3-Hydroxypyridine glucuronide

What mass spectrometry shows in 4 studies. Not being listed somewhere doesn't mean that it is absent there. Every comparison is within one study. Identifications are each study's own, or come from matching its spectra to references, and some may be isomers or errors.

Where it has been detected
blood serum (Homo sapiens) — 1 study
urine (Homo sapiens) — 1 study
blood plasma (Homo sapiens) — 1 study

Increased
ultra-processed diet vs unprocessed diet (2 weeks each, crossover) — urine (spot and 24-h) of adults in an inpatient feeding trial — 4.3-fold (n=20)